## Cuticular hydrocarbons of adult female Tribolium castaneum after sterile wounding versus untreated controls

Adult virgin female red flour beetles received an injection of a tiny volume of sterile buffer into the body cavity. The puncture wound alone activates the insect immune system. Their cuticular hydrocarbons, which may carry information about an individual's state to group mates by contact, were extracted 18 h later. They were compared with those of untreated females handled in the same way.

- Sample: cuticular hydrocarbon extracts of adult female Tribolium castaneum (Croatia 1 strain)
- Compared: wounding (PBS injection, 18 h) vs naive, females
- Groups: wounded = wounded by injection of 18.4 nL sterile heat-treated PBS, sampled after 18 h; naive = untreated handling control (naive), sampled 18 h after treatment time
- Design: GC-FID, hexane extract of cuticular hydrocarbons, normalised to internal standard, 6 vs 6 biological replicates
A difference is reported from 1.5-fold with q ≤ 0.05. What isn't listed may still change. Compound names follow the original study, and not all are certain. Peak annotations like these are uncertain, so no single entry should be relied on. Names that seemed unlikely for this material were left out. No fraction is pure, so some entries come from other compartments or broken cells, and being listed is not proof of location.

Of 20 compounds tested, 5 were higher and none lower in “wounded” than in “naive”.

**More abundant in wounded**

| molecule | fold change | consistent replicates |
| --- | --- | --- |
| 10-Methylhexacosane or 11-Methylhexacosane or 12-Methylhexacosane | 1.7-fold | 6/6 |
| 13-Methylheptacosane | 1.6-fold | 6/6 |
| 11-Methylheptacosane | 1.6-fold | 6/6 |
| 11-Methylnonacosane or 13-Methylnonacosane or 15-Methylnonacosane | 1.6-fold | 6/6 |
| 12-Methyloctacosane or 13-Methyloctacosane or 14-Methyloctacosane | 1.5-fold | 6/6 |

Every compound that rose in wounded females is an internally methyl-branched alkane with a main chain of 26 to 29 carbons. Values are proportions of the total hydrocarbon signal, so a gain in one class implies a relative loss elsewhere.